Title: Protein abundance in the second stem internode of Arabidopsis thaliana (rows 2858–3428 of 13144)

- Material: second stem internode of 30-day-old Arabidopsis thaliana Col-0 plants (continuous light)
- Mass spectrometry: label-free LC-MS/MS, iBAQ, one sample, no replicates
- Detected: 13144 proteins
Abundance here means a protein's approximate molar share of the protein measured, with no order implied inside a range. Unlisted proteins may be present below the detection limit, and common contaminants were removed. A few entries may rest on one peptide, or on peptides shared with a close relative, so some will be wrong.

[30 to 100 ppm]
Probable acyl-activating enzyme 17, peroxisomal (AAE17); Xanthoxin dehydrogenase (ABA2); Protein ACTIVITY OF BC1 COMPLEX KINASE 1, chloroplastic (ABC1K1); ABC transporter B family member 1 (ABCB1); ABC transporter B family member 25, mitochondrial (ABCB25); Calcium-transporting ATPase 10, plasma membrane-type (ACA10); Acetyl-CoA carboxylase 1 (ACC1); Acyl carrier protein 1, chloroplastic (ACP1); Arogenate dehydratase 5, chloroplastic (ADT5); ADP-ribosylation factor GTPase-activating protein AGD7 (AGD7); Protein argonaute 4 (AGO4); ATPase 11, plasma membrane-type (AHA11); ATPase 2, plasma membrane-type (AHA2); ATPase 3, plasma membrane-type (AHA3); Acetolactate synthase small subunit 1, chloroplastic (AHASS1); THO complex subunit 4C (ALY3); Metacaspase-1 (AMC1); Ammonium transporter 1 member 1 (AMT1-1); AP-5 complex subunit mu (AP5M); Glucose-1-phosphate adenylyltransferase large subunit 2, chloroplastic (APL2); Actin-related protein 2/3 complex subunit 3 (ARPC3); Anthranilate synthase alpha subunit 1, chloroplastic (ASA1); Aspartate aminotransferase, cytoplasmic isozyme 2 (ASP4); Uncharacterized protein At1g03900 (At1g03900); Probable methyltransferase PMT8 (At1g04430); (thale cress) hypothetical protein (At1g05270).
1-aminocyclopropane-1-carboxylate oxidase homolog 3 (At1g06650); Uncharacterized oxidoreductase At1g06690, chloroplastic (At1g06690); Thioredoxin-like 4, chloroplastic (At1g07700); Emb2004 (At1g10510); DUF7963 domain-containing protein (At1g12380); Uncharacterized protein (At1g14210); Probable splicing factor 3A subunit 1 (At1g14650); S-adenosyl-L-methionine-dependent methyltransferases superfamily protein (At1g15125); Seed dormancy control protein (At1g15320); Coiled-coil domain-containing protein (At1g16210); Translation initiation factor IF-2, chloroplastic (At1g17220); (thale cress) hypothetical protein (At1g19170); Acyl-CoA N-acyltransferases (NAT) superfamily protein (At1g21770); Endoplasmic reticulum vesicle transporter protein (At1g22200); Alcohol dehydrogenase-like 1 (At1g22430); E3 ubiquitin-protein ligase RNF170 (At1g22510); BSD domain-containing protein (At1g26300); Zinc-binding dehydrogenase family protein (At1g26320); (thale cress) hypothetical protein (At1g27090); Probable inactive receptor kinase At1g27190 (At1g27190); (thale cress) hypothetical protein (At1g28540); (thale cress) hypothetical protein (At1g30300); SIT4 phosphatase-associated family protein (At1g30470); Monolignol oxidoreductase AtBBE-like 13 (At1g30760); MOSC domain-containing protein (At1g30910); HINT 2 (At1g31160).
Vacuolar protein sorting-associated protein 55 homolog (At1g32410); Leucine-rich repeat (LRR) family protein (At1g33600); Carboxymethylenebutenolidase homolog (At1g35420); Probable eukaryotic translation initiation factor 5-1 (At1g36730); Thioredoxin Y2, chloroplastic (At1g43560); Uncharacterized protein At1g43690 (At1g43690); YbaK/aminoacyl-tRNA synthetase-associated domain-containing protein (At1g44835); NADH dehydrogenase [ubiquinone] 1 beta subcomplex subunit 10-A (At1g49140); AT1G49975 protein (At1g49975); Saccharopine dehydrogenase NADP binding domain-containing protein (At1g50450); RING-type E3 ubiquitin transferase (At1g52780); (thale cress) hypothetical protein (At1g53760); Glutamine-dependent NAD(+) synthetase (At1g55090); FAD/NAD(P)-binding oxidoreductase family protein (At1g56000); Actin cross-linking protein (DUF569) (At1g59710); Ribulose-phosphate 3-epimerase (At1g63290); Uncharacterized protein At1g63310 (At1g63310); Glucan endo-1,3-beta-glucosidase 2 (At1g66250); Probable pectate lyase 5 (At1g67750); At1g72640 (At1g72640); Sec14p-like phosphatidylinositol transfer family protein (At1g75170); Sugar transporter ERD6-like 6 (At1g75220); Pathogenesis-related thaumatin superfamily protein (At1g77700); CYP708A3 (At1g78490); At1g78915 (At1g78915); AT1G80030 protein (At1g80030).
Trafficking protein particle complex subunit 2 (At1g80500); AT2G01190 protein (At2g01190); Glucan endo-1,3-beta-glucosidase 3 (At2g01630); Uncharacterized protein At2g03420 (At2g03420); AT2G04280; At2g16940 (At2g16940); AT2G20550 protein (At2g20550); AT2G20930 protein (At2g20930); Uncharacterized protein (At2g22795); Alpha/beta-Hydrolases superfamily protein (At2g24280); At2g24860/F27C12.22 (At2g24860); Uncharacterized protein At2g26210 (At2g26210); Cupin type-1 domain-containing protein (At2g28680); Tropinone reductase homolog At2g29300 (At2g29300); AT2G30000; Expressed protein (At2g30930); Uncharacterized protein At2g34160 (At2g34160); Expressed protein (At2g36885); AT2G40316; Uncharacterized protein At2g42710 (At2g42710); Ribulose-phosphate 3-epimerase (At3g01850); Peptidase A1 domain-containing protein (At3g02740); NADPH-dependent aldehyde reductase-like protein, chloroplastic (At3g03980); ER membrane protein complex subunit 2 (At3g04830); Translation initiation factor eIF2B subunit beta (At3g07300); AT3G08600.
AT3g08780/F17O14_25 (At3g08780); YTH domain-containing family protein (At3g13060); AT3G15690; Probable inactive nicotinamidase At3g16190 (At3g16190); At3g16760 (At3g16760); (thale cress) hypothetical protein (At3g18580); Dem protein (At3g19240); Uncharacterized protein At3g19990 (At3g19990); Pyridoxamine 5'-phosphate oxidase family protein (At3g21140); AT3G23570; Cysteine/Histidine-rich C1 domain family protein (At3g27500); Uncharacterized protein At3g29185 (At3g29185); SIT4 phosphatase-associated family protein (At3g45190); Glycosyl hydrolase family protein (At3g47000); FG-GAP repeat-containing protein (At3g51050); Uncharacterized protein At3g52920 (At3g52920); AT3G54200; beta-galactosidase (At3g54440); AT3G56430; (thale cress) hypothetical protein (At3g59980); Phosphoglycerate mutase family protein (At3g60440); small monomeric GTPase (At3g62560); non-specific serine/threonine protein kinase (At3g63260); AT4g00090/F6N15_8 (At4g00090); At4g08240 (At4g08240); Probable pectate lyase 15 (At4g13710).
AT4G16330; Large ribosomal subunit protein bL19cz (At4g17560); Probable pre-mRNA-splicing factor ATP-dependent RNA helicase DEAH9 (At4g18465); Cyclic phosphodiesterase (At4g18930); Excitatory amino acid transporter (At4g20150); Sucrase-like protein (At4g26620); Aspartate--tRNA ligase 1, cytoplasmic (At4g26870); Band 7 domain-containing protein (At4g27585); AT4G27640 protein (At4g27640); Protein yippee-like At4g27740 (At4g27740); PfkB-like carbohydrate kinase family protein (At4g28706); S-adenosyl-L-methionine-dependent methyltransferases superfamily protein (At4g29590); Uncharacterized protein (At4g29700); At4g29870 (At4g29870); AT4G30996; Probable clathrin assembly protein At4g32285 (At4g32285); Uncharacterized protein (At4g32930); Probable protein phosphatase 2C 62 (At4g33500); Pathogenesis-related thaumatin superfamily protein (At4g36010); Transmembrane protein (At4g37820); AT4G39960; HXXXD-type acyl-transferase family protein (At5g02890); acylphosphatase (At5g03370); FAD synthase (At5g03430); aspartyl aminopeptidase (At5g04710); Calnexin homolog 2 (At5g07340).
ER membrane protein complex subunit 4 (At5g10780); FAD-binding domain-containing protein (At5g11330); Translation machinery-associated protein 22 (At5g11900); Uncharacterized protein At5g14720 (At5g14720); AT5G17070; CCR4-NOT transcription complex subunit 11 (At5g18420); Uncharacterized GPI-anchored protein At5g19240 (At5g19240); HSP20-like chaperones superfamily protein (At5g20970); Succinate--CoA ligase [ADP-forming] subunit alpha-2, mitochondrial (At5g23250); AT5G23760; DUF7733 domain-containing protein (At5g23920); Uncharacterized protein At5g24690 (At5g24690); Alcohol dehydrogenase-like 6 (At5g24760); At5g26330 (At5g26330); ENHANCED DISEASE RESISTANCE protein (DUF1336) (At5g35180); AT5G35970 protein (At5g35970); Eukaryotic translation initiation factor 3 subunit J (At5g37475); AB hydrolase-1 domain-containing protein (At5g38520); (thale cress) hypothetical protein (At5g39590); AT5G42070; AT5G42090; AT5g42220/K5J14_2 (At5g42220); (thale cress) hypothetical protein (At5g42770); Putative MO25-like protein At5g47540 (At5g47540); indole-3-glycerol-phosphate synthase (At5g48220); CYP96A4 (At5g52320).
Isopentenyl-diphosphate delta-isomerase (At5g55610); F-box/FBD/LRR-repeat protein At5g56420 (At5g56420); Glucan endo-1,3-beta-glucosidase 13 (At5g56590); VOC domain-containing protein (At5g57040); AT5G57860; Probable NAD(P)H dehydrogenase (quinone) FQR1-like 3 (At5g58800); D-xylose-proton symporter-like 3, chloroplastic (At5g59250); Exocyst subunit Exo70 family protein (At5g59730); Cf-5 disease resistance protein-like (At5g61240); HXXXD-type acyl-transferase family protein (At5g67150); RuvB-like helicase (At5g67630); Autophagy-related protein 3 (ATG3); ATP synthase subunit a-2 (ATP6-2); Auxin transporter protein 1 (AUX1); Probable serine/threonine protein phosphatase 2A regulatory subunit B''gamma (B''GAMMA); BAG family molecular chaperone regulator 3 (BAG3); Branched-chain-amino-acid aminotransferase 2, chloroplastic (BCAT2); BEACH domain-containing protein C2 (BCHC2); Transcription factor bHLH80 (BHLH80); Brefeldin A-inhibited guanine nucleotide-exchange protein 3 (BIG3); Protein BOBBER 1 (BOB1); Protein BONZAI 2 (BON2); RNA-binding protein BRN1 (BRN1); Callose synthase 9 (CALS9); Staphylococcal-like nuclease CAN2 (CAN2); Serine/threonine-protein kinase 52 (CBC2).
SNF1-related protein kinase regulatory subunit gamma-1-like (CBSCBS2); Probable carotenoid cleavage dioxygenase 4, chloroplastic (CCD4); Cyclin-dependent kinase F-1 (CDKF-1); Cellulose synthase A catalytic subunit 3 [UDP-forming] (CESA3); Chalcone--flavanone isomerase 1 (CHI1); Protein CIA1 (CIA1); Casein kinase 1-like protein 2 (CKL2); Cyclin-dependent kinases regulatory subunit 1 (CKS1); CLIP-associated protein (CLASP); Probable calcium-binding protein CML14 (CML14); Probable calcium-binding protein CML49 (CML49); Conserved oligomeric Golgi complex subunit 7 (COG7); Protein COLD-REGULATED 15B, chloroplastic (COR15B); Calcium-dependent protein kinase 10 (CPK10); Calcium-dependent protein kinase 21 (CPK21); Calcium-dependent protein kinase 32 (CPK32); Protein CROWDED NUCLEI 1 (CRWN1); Protein CROWDED NUCLEI 2 (CRWN2); Protein CROWDED NUCLEI 4 (CRWN4); Cold shock domain-containing protein 4 (CSP4); Protein CURVATURE THYLAKOID 1D, chloroplastic (CURT1D); Probable carboxylesterase 4, mitochondrial (CXE4); Transmembrane emp24 domain-containing protein p24delta4 (CYB); Peptidyl-prolyl cis-trans isomerase CYP18-1 (CYP18-1); Sterol 14-demethylase (CYP51G1); Cytochrome P450 71B2 (CYP71B2).
Cytochrome P450 71B26 (CYP71B26); Cytochrome P450 97B3, chloroplastic (CYP97B3); D-2-hydroxyglutarate dehydrogenase, mitochondrial (D2HGDH); Ornithine aminotransferase, mitochondrial (DELTA-OAT); Diacylglycerol O-acyltransferase 2 (DGAT2); Diacylglycerol kinase 3 (DGK3); D-lactate dehydrogenase [cytochrome], mitochondrial (DLD); Dynamin-2A (DRP2A); Dynamin-related protein 3A (DRP3A); Enoyl-CoA hydratase 2, peroxisomal (ECH2); Probable enoyl-CoA hydratase 1, peroxisomal (ECHIA); Enoyl-CoA delta isomerase 2, peroxisomal (ECI2); EH domain-containing protein 1 (EHD1); Eukaryotic translation initiation factor 4B2 (EIF4B2); Eukaryotic translation initiation factor 4E-1 (EIF4E1); Probable ribonuclease P/MRP protein subunit POP5 (EMB1687); Valine--tRNA ligase, chloroplastic/mitochondrial 2 (EMB2247); Threonine--tRNA ligase, chloroplastic/mitochondrial 2 (EMB2761); EMB2769; Early nodulin-like protein 1 (ENODL1); Electron transfer flavoprotein subunit beta, mitochondrial (ETFB); Protein EXORDIUM-like 3 (EXL3); Exocyst complex component EXO70A1 (EXO70A1); Exocyst complex component EXO84B (EXO84B); Expansin-A11 (EXPA11); Stearoyl-[acyl-carrier-protein] 9-desaturase 7, chloroplastic (FAB2).
Folate-binding protein 1 (FBP1); Peptidyl-prolyl cis-trans isomerase FKBP18, chloroplastic (FKBP18); Fasciclin-like arabinogalactan protein 18 (FLA18); Fructokinase-like 2, chloroplastic (FLN2); Protein FLUORESCENT IN BLUE LIGHT, chloroplastic (FLU); Clustered mitochondria protein (FMT); Bifunctional protein FolD 1, mitochondrial (FOLD1); Protein FREE1 (FREE1); Superoxide dismutase [Fe] 2, chloroplastic (FSD2); ATP-dependent zinc metalloprotease FTSH 4, mitochondrial (FTSH4); Alpha-L-fucosidase 3 (FXG1); UDP-glucuronate 4-epimerase 1 (GAE1); GLABROUS1 enhancer-binding protein-like (GEBPL); GLABRA2 expression modulator (GEM); ATPase GET3B (GET3B); UDP-N-acetylglucosamine diphosphorylase 2 (GLCNAC1PUT2); GDSL esterase/lipase 22 (GLL22); Alpha-mannosidase 2 (GMII); Alpha-1,3-mannosyl-glycoprotein 2-beta-N-acetylglucosaminyltransferase (GNTI); Glucose-6-phosphate/phosphate translocator 1, chloroplastic (GPT1); GRR1-like protein 1 (GRH1); Glycine-rich protein 3 (GRP3); Probable 2-oxoacid dependent dioxygenase (GSL-OH); Gamma-soluble NSF attachment protein (GSNAP); Glutathione S-transferase F4 (GSTF4); DNA gyrase subunit B, mitochondrial (GYRBM).
Histone acetyltransferase type B catalytic subunit (HAG2); Fe-S cluster assembly factor HCF101, chloroplastic (HCF101); Protein HIGH CHLOROPHYLL FLUORESCENCE PHENOTYPE 173, chloroplastic (HCF173); HGL1; Heavy metal-associated isoprenylated plant protein 9 (HIPP09); Heavy metal-associated isoprenylated plant protein 27 (HIPP27); HISN6A; High mobility group B protein 3 (HMGB3); Thiocyanate methyltransferase 1 (HOL1); Hydroxyproline O-arabinosyltransferase 1 (HPAT1); Leucine-rich repeat receptor protein kinase HPCA1 (HPCA1); ERAD-associated E3 ubiquitin-protein ligase component HRD3A (HRD3A); Heat shock 70 kDa protein 15 (HSP70-15); Hexokinase-2 (HXK2); Protein phosphatase inhibitor 2 (I-2); IAA-amino acid hydrolase ILR1-like 2 (ILL2); Protein IQ-DOMAIN 10 (IQD10); Protein IQ-DOMAIN 2 (IQD2); SNF1-related protein kinase catalytic subunit alpha KIN10 (KIN10); Kinesin-like protein KIN-UA (KINUA); Kunitz trypsin inhibitor 5 (KTI5); L-type lectin-domain containing receptor kinase V.5 (LECRK55); Photosystem I chlorophyll a/b-binding protein 5, chloroplastic (LHCA5); Heterogeneous nuclear ribonucleoprotein Q (LIF2); Light-harvesting complex-like protein 3 isotype 2, chloroplastic (LIL3.2); Protein HOMOLOG OF MAMMALIAN LYST-INTERACTING PROTEIN 5 (LIP5).
Alpha-aminoadipic semialdehyde synthase (LKR/SDH); GPI-anchored protein LLG1 (LLG1); Lon protease homolog 1, mitochondrial (LON1); LRS1; Sm-like protein LSM6A (LSM6A); Microtubule-associated protein 70-1 (MAP70.1); Monodehydroascorbate reductase 3 (MDAR3); 1,4-dihydroxy-2-naphthoyl-CoA synthase, peroxisomal (MENB); Molybdopterin synthase catalytic subunit (MOCS2); Peptide methionine sulfoxide reductase B3 (MSRB3); Membrane-anchored ubiquitin-fold protein 3 (MUB3); Nicotinate phosphoribosyltransferase 1 (NAPRT1); Nucleobase-ascorbate transporter 3 (NAT3); Neutral ceramidase 2 (NCER2); NAD(P)H-quinone oxidoreductase subunit 1, chloroplastic (ndhA); NAD(P)H-quinone oxidoreductase subunit N, chloroplastic (ndhN); Cysteine desulfurase 1, chloroplastic (NFS2); Aquaporin NIP1-1 (NIP1-1); Bifunctional nitrilase/nitrile hydratase NIT4 (NIT4); Protein NOI4 (NOI4); Protein NRT1/ PTR FAMILY 2.10 (NPF2.10); DNA-directed RNA polymerases II, IV and V subunit 3 (NRPB3); Thiohydroximate-O-sulfate sulfur/sulfate-lyase (nitrile-forming) NSP1 (NSP1); Thioredoxin reductase 1, mitochondrial (NTR1); Nuclear pore complex protein NUP50A (NUP50A); Nuclear pore complex protein NUP98A (NUP98A).
Outer envelope membrane protein 7 (OEP7); Outer envelope protein 80, chloroplastic (OEP80); Protein OS-9 homolog (OS9); Methionine--tRNA ligase, chloroplastic/mitochondrial (OVA1); Lysine--tRNA ligase, chloroplastic/mitochondrial (OVA5); Serine--tRNA ligase, chloroplastic/mitochondrial (OVA7); Prolyl 4-hydroxylase 1 (P4H1); Probable prolyl 4-hydroxylase 9 (P4H9); DnaJ protein P58IPK homolog (P58IPK); Delta-1-pyrroline-5-carboxylate synthase A (P5CSA); Proteasome subunit alpha type-5-B (PAE2); Pheophorbide a oxygenase, chloroplastic (PAO); Probable plastid-lipid-associated protein 8, chloroplastic (PAP8); Phosphoenolpyruvate carboxykinase (ATP) 2 (PCK2); Proliferating cell nuclear antigen 2 (PCNA2); Peptide deformylase 1B, chloroplastic/mitochondrial (PDF1B); Protein disulfide-isomerase 5-4 (PDIL5-4); [Pyruvate dehydrogenase (acetyl-transferring)] kinase, mitochondrial (PDK); Plasmodesmata-located protein 5 (PDLP5); 3-phosphoinositide-dependent protein kinase 1 (PDPK1); Sister chromatid cohesion protein PDS5 homolog A (PDS5A); Ethanolamine-phosphate cytidylyltransferase (PECT1); Peroxidase 25 (PER25); Peroxidase 30 (PER30); Peroxisome biogenesis protein 7 (PEX7); ATP-dependent 6-phosphofructokinase 1 (PFK1).
Phosphoglycolate phosphatase 2 (PGLP2); Proline iminopeptidase (PIP); Pyridoxal kinase (PK); Phospholipase D gamma 1 (PLDGAMMA1); Chloroplast processing peptidase (PLSP1); PMP; Protein arginine N-methyltransferase 1.5 (PMRT15); Soluble inorganic pyrophosphatase 3 (PPA3); Protein phosphatase 2C 57 (PPH1); Protein arginine N-methyltransferase 1.1 (PRMT11); Probable histone-arginine methyltransferase 1.3 (PRMT13); Probable ubiquitin conjugation factor E4 (PUB1); Plant UBX domain-containing protein 10 (PUX10); Vesicle-associated protein 4-1 (PVA41); Vesicle-associated protein 4-2 (PVA42); Ras-related protein RABA1f (RABA1F); Ras-related protein RABF2b (RABF2B); Rubisco accumulation factor 1.1, chloroplastic (RAF1.1); RAF-like serine/threonine-protein kinase 24 (RAF24); RAN GTPase-activating protein 2 (RANGAP2); Glycine-rich RNA-binding protein 3, mitochondrial (RBG3); Small ribosomal subunit protein mS86 (RBG6); DEAD-box ATP-dependent RNA helicase 37 (RH37); DEAD-box ATP-dependent RNA helicase 6 (RH6); DEAD-box ATP-dependent RNA helicase 8 (RH8); RGS1-HXK1-interacting protein 1 (RHIP1).
Pyruvate, phosphate dikinase regulatory protein 1, chloroplastic (RP1); Large ribosomal subunit protein uL16z (RPL10A); Large ribosomal subunit protein uL1y (RPL10AB); Large ribosomal subunit protein uL22z (RPL17A); Large ribosomal subunit protein eL20x (RPL18AC); Large ribosomal subunit protein eL24z (RPL24A); Large ribosomal subunit protein uL30w (RPL7D); 26S proteasome non-ATPase regulatory subunit 13 homolog B (RPN9B); Small ribosomal subunit protein uS12cz/uS12cy (rps12-A); Small ribosomal subunit protein uS8x (RPS15AD); Serine/arginine-rich splicing factor RS2Z33 (RS2Z33); Protein RESTRICTED TEV MOVEMENT 2 (RTM2); Stearoyl-[acyl-carrier-protein] 9-desaturase 1, chloroplastic (S-ACP-DES1); Importin beta-like SAD2 (SAD2); Subtilisin-like protease SBT2.6 (SBT2.6); DENN domain and WD repeat-containing protein SCD1 (SCD1); Exocyst complex component SEC10a (SEC10a); Exocyst complex component SEC15B (SEC15B); Protein transport protein SEC24 C (SEC24C); Exocyst complex component SEC5A (SEC5A); SKP1-like protein 1B (SKP1B); SNAP25 homologous protein SNAP33 (SNAP33); Sorting nexin 1 (SNX1); Spermidine synthase 2 (SPDSYN2); Probable sucrose-phosphate synthase 2 (SPS2); Protein STRICTOSIDINE SYNTHASE-LIKE 1 (SSL1).
Protein STRICTOSIDINE SYNTHASE-LIKE 3 (SSL3); Protein STRICTOSIDINE SYNTHASE-LIKE 5 (SSL5); Probable glycosyltransferase STELLO2 (STL2); Serine/threonine-protein kinase STN8, chloroplastic (STN8); Dolichyl-diphosphooligosaccharide--protein glycosyltransferase subunit STT3B (STT3B); Sucrose transport protein SUC2 (SUC2); Asparagine--tRNA ligase, cytoplasmic 2 (SYNC2); Asparagine--tRNA ligase, chloroplastic/mitochondrial (SYNO); TPR repeat-containing thioredoxin TDX (TDX); Protein TRACHEARY ELEMENT DIFFERENTIATION-RELATED 7 (TED7); Tetraspanin-6 (TET6); Tetraspanin-7 (TET7); Tubulin-folding cofactor B (TFCB); Thiamine biosynthetic bifunctional enzyme TH1, chloroplastic (TH1); Protein TIC 100 (TIC100); Protein TIC 20-II, chloroplastic (TIC20-II); Short-chain dehydrogenase TIC 32, chloroplastic (TIC32); Mitochondrial import inner membrane translocase subunit TIM17-2 (TIM17-2); Chloroplastic import inner membrane translocase subunit TIM22-2 (TIM22-2); Mitochondrial import inner membrane translocase subunit TIM8 (TIM8); Probable aquaporin TIP2-2 (TIP2-2); Transmembrane 9 superfamily member 2 (TMN2); Transmembrane 9 superfamily member 4 (TMN4); Mitochondrial import receptor subunit TOM5 homolog (TOM5); Serine/threonine-protein phosphatase PP1 isozyme 2 (TOPP2); Two pore calcium channel protein 1 (TPC1).
TPR3; TPR4; Multifunctional methyltransferase subunit TRM112 homolog A (TRM112A); Tryptophan synthase alpha chain (TRPA1); Trafficking protein particle complex II-specific subunit 130 homolog (TRS130); U2 small nuclear ribonucleoprotein A' (U2A'); Ubiquitin-conjugating enzyme E2 14 (UBC14); Ubiquitin-conjugating enzyme E2 27 (UBC27); UFD1; UDP-glucose 4-epimerase 4 (UGE4); UDP-glycosyltransferase 71B1 (UGT71B1); Flavonol 3-O-glucosyltransferase UGT71C4 (UGT71C4); UDP-glycosyltransferase 79B2 (UGT79B2); UDP-glycosyltransferase 79B3 (UGT79B3); Sterol 3-beta-glucosyltransferase UGT80A2 (UGT80A2); Uridine/cytidine kinase UKL1, chloroplastic (UKL2); Uridine kinase-like protein 4 (UKL4); Regulator of nonsense transcripts 1 homolog (UPF1); Regulator of nonsense transcripts UPF2 (UPF2); Uridine nucleosidase 1 (URH1); Uroporphyrinogen-III synthase, chloroplastic (UROS); Vesicle-associated membrane protein 727 (VAMP727); Vacuolar sorting protein 18 (VPS18); Vacuolar protein sorting-associated protein 51 homolog (VPS51); Vacuolar protein sorting-associated protein 53 A (VPS53); Vegetative storage protein 2 (VSP2).
Vacuolar-sorting receptor 1 (VSR1); Protein VTE6, chloroplastic (VTE6); Alpha/beta hydrolase domain-containing protein WAV2 (WAV2); Single-stranded DNA-binding protein WHY1, chloroplastic (WHY1); Xyloglucan endotransglucosylase/hydrolase protein 19 (XTH19); Protein YCF54, chloroplastic (YCF54); Protein YIP4b (YIP4B).

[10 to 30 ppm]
Aldehyde dehydrogenase 22A1 (ALDH22A1); Aldehyde dehydrogenase family 3 member I1, chloroplastic (ALDH3I1); L-ascorbate peroxidase 5, peroxisomal (APX5); Arginase 1, mitochondrial (ARGAH1); Large ribosomal subunit protein uL3y (ARP2); Uncharacterized TPR repeat-containing protein At1g05150 (At1g05150); Carbohydrate-binding X8 domain superfamily protein (At1g13830); At1g16790 (At1g16790); At1g18720/F6A14_17 (At1g18720); AT1G45688; At1g65020 (At1g65020); Transmembrane protein, putative (DUF2358) (At1g65230); (thale cress) hypothetical protein (At1g69340); Ribulose bisphosphate carboxylase/oxygenase activase, chloroplastic (At1g73110); Eukaryotic translation initiation factor 2A (At1g73180); Pyridoxamine 5'-phosphate oxidase family protein (At2g04690); Leucine-rich repeat (LRR) family protein (At2g15320); DUF7798 domain-containing protein (At2g15860); KH domain-containing protein At2g38610 (At2g38610); AT3g17900/MEB5_12 (At3g17900); Metalloenzyme domain-containing protein (At3g30841); FAD/NAD(P)-binding oxidoreductase family protein (At3g44190); AT3G48720; 2,3-bisphosphoglycerate-independent phosphoglycerate mutase (At3g53470); Uncharacterized protein AT4g05150 (At4g05150).
Thioredoxin family protein (At4g10000); AT4G15960; Aspartate--tRNA ligase, chloroplastic/mitochondrial (At4g33760); G-protein coupled receptor (At4g36440); AT5G06260; AT5G08580; Pollen Ole e 1 allergen and extensin family protein (At5g13140); Zinc finger CCCH domain-containing protein 58 (At5g18550); AT5G47860; DUF7725 domain-containing protein (At5g53620); (thale cress) hypothetical protein (At5g55530); AT5G62720; Autophagy-related protein 18a (ATG18A); Dual specificity phosphatase Cdc25 (CDC25); Casein kinase II subunit alpha-2 (CKA2); Conserved oligomeric Golgi complex subunit 5 (COG5); Calcium-dependent protein kinase 11 (CPK11); Cleavage and polyadenylation specificity factor subunit 3-I (CPSF73-I); Cellulose synthase-like protein E1 (CSLE1); COP9 signalosome complex subunit 1 (CSN1); Amine oxidase [copper-containing] gamma 2 (CuAOgamma2); Stress-response A/B barrel domain-containing protein DABB1 (DABB1); Dirigent protein 7 (DIR7); Elongation factor Ts, mitochondrial (EFTS); Probable zinc metalloprotease EGY1, chloroplastic (EGY1).
Eukaryotic peptide chain release factor subunit 1-1 (ERF1-1); Bifunctional riboflavin kinase/FMN phosphatase (FHY); ATP-dependent zinc metalloprotease FTSH 3, mitochondrial (FTSH3); Glucose-6-phosphate 1-dehydrogenase 5, cytoplasmic (G6PD5); Gamma-glutamyl peptidase 3 (GGP3); Glutathione S-transferase T1 (GSTT1); Heat shock protein 90-3 (HSP90-3); Protein ILITYHIA (ILA); Alkaline/neutral invertase E, chloroplastic (INVE); IPI:F1; 2-isopropylmalate synthase 1, chloroplastic (IPMS1); Long chain acyl-CoA synthetase 7, peroxisomal (LACS7); L-type lectin-domain containing receptor kinase IV.1 (LECRK41); Lysophospholipid acyltransferase 1 (LPCAT1); GDSL esterase/lipase LTL1 (LTL1); Adrenodoxin-like protein 2, mitochondrial (MFDX2); Nicotinamidase 1 (NIC1); OVARIAN TUMOR DOMAIN-containing deubiquitinating enzyme 1 (OTU1); Phospholipid:diacylglycerol acyltransferase 1 (PDAT1); Peroxidase 17 (PER17); Pectinesterase inhibitor 6 (PMEI6); Peptide chain release factor PrfB1, chloroplastic (PRFB1); Pre-mRNA-processing-splicing factor 8A (PRP8A); Vesicle-associated protein 2-1 (PVA21); Probable peroxygenase 3 (PXG3).
GPN-loop GTPase QQT2 (QQT2); DNA repair RAD52-like protein 1, mitochondrial (RAD52-1); Probable cysteine protease RDL2 (RDL2); Stearoyl-[acyl-carrier-protein] 9-desaturase 5, chloroplastic (S-ACP-DES5); Serine/arginine-rich SC35-like splicing factor SCL30A (SCL30A); Small nuclear ribonucleoprotein SmD1a (SMD1A); Sucrose nonfermenting 4-like protein (SNF4); Serine protease SPPA, chloroplastic (SPPA); Cysteine--tRNA ligase, chloroplastic/mitochondrial (SYCO); Tetraspanin-8 (TET8); TOM1-like protein 3 (TOL3); Tetraspanin-18 (TOM2AH2); Thioredoxin H4 (TRX4); Protein TRANSPARENT TESTA GLABRA 1 (TTG1); Arogenate dehydrogenase 2, chloroplastic (TYRAAT2); U2 small nuclear ribonucleoprotein B'' (U2B''); Ubiquitin-conjugating enzyme E2 28 (UBC28); UDP-glycosyltransferase 71C5 (UGT71C5); UDP-glycosyltransferase 74D1 (UGT74D1); Flavonol 7-O-rhamnosyltransferase (UGT89C1); Vacuolar protein sorting-associated protein 41 homolog (VPS41).